## Leaf metabolites in Nicotiana benthamiana expressing cotton GhJAZ24 compared with wild type (negative mode)

Untreated Nicotiana benthamiana plants carrying the cotton JAZ gene GhJAZ24 under the constitutive 35S promoter were compared with wild-type plants by untargeted negative-mode LC-MS/MS of leaf extracts. JAZ proteins usually repress transcription factors that switch on jasmonate-dependent defences, including phenylpropanoid and phenolamide production against chewing insects. Unexpectedly, the study reports that GhJAZ24 enhances resistance to Spodoptera frugiperda.

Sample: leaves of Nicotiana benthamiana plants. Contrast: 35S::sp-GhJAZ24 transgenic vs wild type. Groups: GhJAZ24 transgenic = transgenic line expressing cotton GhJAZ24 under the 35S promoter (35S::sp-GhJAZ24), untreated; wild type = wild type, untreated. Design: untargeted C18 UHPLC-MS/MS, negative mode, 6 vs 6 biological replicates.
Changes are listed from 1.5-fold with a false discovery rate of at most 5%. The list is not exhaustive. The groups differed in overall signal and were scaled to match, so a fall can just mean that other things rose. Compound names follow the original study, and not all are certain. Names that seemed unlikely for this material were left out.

Of 72 compounds tested, 4 were higher and 4 lower in “GhJAZ24 transgenic” than in “wild type”.

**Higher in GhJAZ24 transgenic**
molecule	factor	replicates agreeing
IMP	4×	6/6
Sedoheptulose 7-phosphate	2.7×	5/6
AMP	2.6×	6/6
CMP	2.3×	6/6

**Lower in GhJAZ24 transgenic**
metabolite	factor	replicates agreeing
N-p-Coumaroyltyramine	15×	6/6
Tryptophan	5.2×	6/6
Cytidine	2.3×	6/6
Allantoin	1.6×	6/6

The phenolamide N-p-coumaroyltyramine is 15-fold lower in the transgenic leaves, and tryptophan is about 5-fold lower. IMP, AMP and CMP are higher, and nucleotide monophosphates can also arise from breakdown of di- and triphosphates during sample handling.